TG 53:8

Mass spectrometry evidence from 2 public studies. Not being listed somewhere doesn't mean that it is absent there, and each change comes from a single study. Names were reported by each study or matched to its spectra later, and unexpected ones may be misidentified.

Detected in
- young adult (Caenorhabditis elegans)	1 study
- ovary (Mytilus edulis)	1 study
- testis (Mytilus edulis)	1 study

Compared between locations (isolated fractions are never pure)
- Mytilus edulis | ovary vs testis | 3.1-fold higher (n=43)